== Myristic acid (entries 1 to 215 of 430) ==

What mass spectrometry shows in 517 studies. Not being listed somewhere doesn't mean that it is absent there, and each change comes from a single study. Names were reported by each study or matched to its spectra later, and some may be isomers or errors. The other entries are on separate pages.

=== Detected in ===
- blood plasma (Homo sapiens) | 36 studies
- blood serum (Homo sapiens) | 32 studies
- feces (Mus musculus) | 31 studies
- blood serum (Mus musculus) | 28 studies
- liver (Mus musculus) | 26 studies
- feces (Homo sapiens) | 24 studies
- heart (Mus musculus) | 11 studies
- blood plasma (Mus musculus) | 8 studies
- cecal contents (Mus musculus) | 8 studies
- brain (Mus musculus) | 6 studies
- blood serum (Rattus norvegicus) | 6 studies
- colon contents (Mus musculus) | 5 studies
- cultured cells (Escherichia coli) | 4 studies
- blood plasma (Rattus norvegicus) | 4 studies
- cultured cells (Staphylococcus aureus) | 4 studies
- head (Drosophila melanogaster) | 3 studies
- blood plasma (Equus caballus) | 3 studies
- cecal contents (Gallus gallus) | 3 studies
- cultured cells (Pseudomonas aeruginosa) | 3 studies
- liver (Rattus norvegicus) | 3 studies
- blood serum (Sus scrofa) | 3 studies
- rhizosphere soil (microbial community) | 3 studies
- root (Arabidopsis thaliana) | 2 studies
- blood serum (Gallus gallus) | 2 studies
- HCT116 cells (Homo sapiens) | 2 studies
- saliva (Homo sapiens) | 2 studies
- HEK293T cells (Homo sapiens) | 2 studies
- seminal plasma (Homo sapiens) | 2 studies
- MDA-MB-231 cells (Homo sapiens) | 2 studies
- skeletal muscle (Homo sapiens) | 2 studies
- A549 cells (Homo sapiens) | 2 studies
- tear fluid (Homo sapiens) | 2 studies
- breast milk (Homo sapiens) | 2 studies
- tumor-associated macrophages (Mus musculus) | 2 studies
- bone marrow-derived macrophages (Mus musculus) | 2 studies
- hepatocellular carcinoma (Mus musculus) | 2 studies
- RAW264.7 cells (Mus musculus) | 2 studies
- colon (Mus musculus) | 2 studies
- skeletal muscle (Mus musculus) | 2 studies
- intestinal contents (Mus musculus) | 2 studies
- gastrocnemius muscle (Mus musculus) | 2 studies
- kidney (Mus musculus) | 2 studies
- quadriceps muscle (Mus musculus) | 2 studies
- longissimus dorsi muscle (Ovis aries) | 2 studies
- cecal content (Rattus norvegicus) | 2 studies
- cultured cells (Saccharomyces cerevisiae) | 2 studies
- cultured cells (Salmonella enterica) | 2 studies
- cultured cells (Streptococcus pneumoniae) | 2 studies
- liver (Sus scrofa) | 2 studies
- cultured cells (Synechococcus sp.) | 2 studies
- cultured cells (Acidithiobacillus ferrooxidans) | 1 study
- cultured cells (Acinetobacter baumannii) | 1 study
- salivary gland (Aedes aegypti) | 1 study
- cultured cells (Aeromonas veronii) | 1 study
- cultured cells (Alexandrium sp.) | 1 study
- cultured cells (Amphidinium sp.) | 1 study
- larva (Anisakis simplex) | 1 study
- cell suspension culture (Arabidopsis thaliana) | 1 study
- seed (Arabidopsis thaliana) | 1 study
- mycelium (Aspergillus fumigatus) | 1 study
- coelomic fluid (Azumapecten farreri) | 1 study
- cultured cells (Bacillus siamensis) | 1 study
- cultured cells (Bacteria) | 1 study
- whole larva (Bombyx mori) | 1 study
- liver (Bos grunniens) | 1 study
- jejunum (Bos grunniens) | 1 study
- jejunum (Bos grunniens with Escherichia coli) | 1 study
- jejunum (Bos grunniens with Escherichia coli with Pediococcus pentosaceus) | 1 study
- sperm (Bos javanicus) | 1 study
- blood serum (Bos taurus) | 1 study
- feces (Bos taurus) | 1 study
- rectal contents (Bos taurus) | 1 study
- kefir (Bos taurus) | 1 study
- mammary gland (Bos taurus) | 1 study
- blood plasma (Bos taurus) | 1 study
- mammary epithelial cells (Bos taurus) | 1 study
- leaf (Camellia lanceoleosa) | 1 study
- root (Camellia lanceoleosa) | 1 study
- stem (Camellia lanceoleosa) | 1 study
- flower (Camellia lanceoleosa) | 1 study
- seed coat (Camellia lanceoleosa) | 1 study
- seed kernel (Camellia lanceoleosa) | 1 study
- cultured cells (Candida albicans) | 1 study
- cultured cells (Candida glabrata) | 1 study
- cultured cells (Candidozyma auris) | 1 study
- ovary (Canis lupus familiaris) | 1 study
- blood plasma (Canis lupus familiaris) | 1 study
- semen (Capra hircus) | 1 study
- skin (Capra hircus) | 1 study
- rumen fluid (Capra hircus) | 1 study
- rectal contents (Capra hircus) | 1 study
- blood serum (Capra hircus) | 1 study
- ovary (Capra hircus) | 1 study
- antler tip mesenchyme (Cervus nippon) | 1 study
- cultured cells (Chaetoceros sp.) | 1 study
- cultured cells (Chlamydomonas reinhardtii) | 1 study
- cultured cells (Chlorella sp.) | 1 study
- sperm (Crassostrea gigas) | 1 study
- oocytes (Crassostrea gigas) | 1 study
- CHO cells (Cricetulus griseus) | 1 study
- leaf (Cucumis sativus) | 1 study
- hypocotyl (Cucurbita moschata) | 1 study
- intestinal contents (Cyprinus carpio) | 1 study
- hindgut (Cyprinus carpio) | 1 study
- hindgut (Cyprinus carpio with Aeromonas hydrophila) | 1 study
- larva (Danio rerio) | 1 study
- cultured cells (Ditylum sp.) | 1 study
- carcass (Drosophila melanogaster) | 1 study
- gut (Drosophila melanogaster) | 1 study
- whole body (Drosophila melanogaster) | 1 study
- hemolymph (Drosophila melanogaster) | 1 study
- muscle (Drosophila melanogaster) | 1 study
- cultured cells (Dunaliella sp.) | 1 study
- liver (Eleutheronema tetradactylum) | 1 study
- brain (Eleutheronema tetradactylum) | 1 study
- intestine (Eleutheronema tetradactylum) | 1 study
- cultured cells (Emiliania huxleyi) | 1 study
- epidermis (Epinephelus fuscoguttatus x Epinephelus lanceolatus) | 1 study
- feces (Felis catus) | 1 study
- fruit (Fragaria x ananassa) | 1 study
- lung (Gallus gallus) | 1 study
- lung (Gallus gallus with Avian orthoavulavirus 1) | 1 study
- seminal plasma (Gallus gallus) | 1 study
- feces (Gallus gallus) | 1 study
- liver (Gallus gallus) | 1 study
- subcutaneous adipose tissue (Gallus gallus domesticus) | 1 study
- hypocotyl (Glycine max with Rhizoctonia solani) | 1 study
- tempeh (Glycine max with Rhizopus sp.) | 1 study
- leaf (Glycine soja) | 1 study
- root (Glycine soja) | 1 study
- peripheral blood mononuclear cells (Homo sapiens) | 1 study
- HEK293 cells (Homo sapiens) | 1 study
- blood (Homo sapiens) | 1 study
- nasal cavity (Homo sapiens) | 1 study
- heart (Homo sapiens) | 1 study
- iPSC-derived cardiomyocytes (Homo sapiens) | 1 study
- HONE-1 cells (Homo sapiens) | 1 study
- HCCLM3 cells (Homo sapiens) | 1 study
- colorectal tumor (Homo sapiens) | 1 study
- NCI-H2452 cells (Homo sapiens) | 1 study
- bronchoalveolar lavage fluid (Homo sapiens with Mycoplasma pneumoniae) | 1 study
- iPSC-derived neural cells (Homo sapiens) | 1 study
- aortic valve (Homo sapiens) | 1 study
- vagina (Homo sapiens) | 1 study
- Huh7 cells (Homo sapiens) | 1 study
- H1792 cells (Homo sapiens) | 1 study
- heart left ventricle (Homo sapiens) | 1 study
- colostrum (Homo sapiens) | 1 study
- U2OS cells (Homo sapiens) | 1 study
- diabetic foot ulcer (Homo sapiens with Staphylococcus aureus) | 1 study
- colon (Homo sapiens) | 1 study
- THLE-2 cells (Homo sapiens) | 1 study
- NCI-H460 cells (Homo sapiens) | 1 study
- left atrial appendage (Homo sapiens) | 1 study
- synovial fluid (Homo sapiens) | 1 study
- N/TERT-1 cells (Homo sapiens) | 1 study
- A549 cells (Homo sapiens with Alphainfluenzavirus influenzae) | 1 study
- AGS cells (Homo sapiens) | 1 study
- 786-O xenograft tumor (Homo sapiens with Mus musculus) | 1 study
- pluripotent stem cells (Homo sapiens) | 1 study
- definitive endoderm (Homo sapiens) | 1 study
- kidney (Homo sapiens) | 1 study
- biliary organoids (Homo sapiens) | 1 study
- Hep3B cells (Homo sapiens) | 1 study
- A2780/DDP cells (Homo sapiens) | 1 study
- urine (Homo sapiens) | 1 study
- Jurkat cells (Homo sapiens) | 1 study
- PC-3M cells (Homo sapiens) | 1 study
- skin (Homo sapiens) | 1 study
- patient-derived xenograft tumor (Homo sapiens with Mus musculus) | 1 study
- breast tumor (Homo sapiens) | 1 study
- meconium (Homo sapiens) | 1 study
- uterine fluid (Homo sapiens) | 1 study
- semen (Homo sapiens) | 1 study
- MCF-7 cells (Homo sapiens) | 1 study
- esophageal squamous cell carcinoma cells (Homo sapiens) | 1 study
- glioblastoma xenograft (Homo sapiens with Mus musculus) | 1 study
- nasal mucus (Homo sapiens) | 1 study
- regulatory T cells (Homo sapiens) | 1 study
- follicular fluid (Homo sapiens) | 1 study
- in vitro-differentiated adipocytes (Homo sapiens) | 1 study
- THP-1 cells (Homo sapiens) | 1 study
- PANC-1 cells (Homo sapiens) | 1 study
- SW1990 cells (Homo sapiens) | 1 study
- pancreas (Homo sapiens) | 1 study
- Panc 10.05 cells (Homo sapiens) | 1 study
- leaf (Hordeum vulgare) | 1 study
- ISE6 cells (Ixodes scapularis) | 1 study
- ISE6 cells (Ixodes scapularis with Anaplasma phagocytophilum) | 1 study
- ISE6 cells (Ixodes scapularis with Borrelia burgdorferi) | 1 study
- ISE6 cells (Ixodes scapularis with Rickettsia buchneri) | 1 study
- cultured cells (Klebsiella pneumoniae) | 1 study
- cultured cells (Komagataella phaffii) | 1 study
- intestinal contents (Larimichthys crocea) | 1 study
- anterior insular cortex (Macaca fascicularis) | 1 study
- parietal cortex (Macaca fascicularis) | 1 study
- primary visual cortex (Macaca fascicularis) | 1 study
- colon (Macaca fascicularis) | 1 study
- feces (Manis javanica with Manis pentadactyla) | 1 study
- epidermis (Mus musculus) | 1 study
- chondrocytes (Mus musculus) | 1 study
- enthesis interstitial fluid (Mus musculus) | 1 study
- brown adipocytes (Mus musculus) | 1 study
- sperm (Mus musculus) | 1 study
- testis (Mus musculus) | 1 study
- oral squamous cell carcinoma (Mus musculus) | 1 study
- femur (Mus musculus) | 1 study
- group 2 innate lymphoid cells (Mus musculus) | 1 study
- feces (Mus musculus with Rhizopus microsporus) | 1 study
- bone marrow-derived osteoclasts (Mus musculus) | 1 study
- Kupffer cells (Mus musculus) | 1 study
- jejunum (Mus musculus) | 1 study
- BV-2 cells (Mus musculus) | 1 study
- skin wound (Mus musculus) | 1 study
- hippocampus (Mus musculus) | 1 study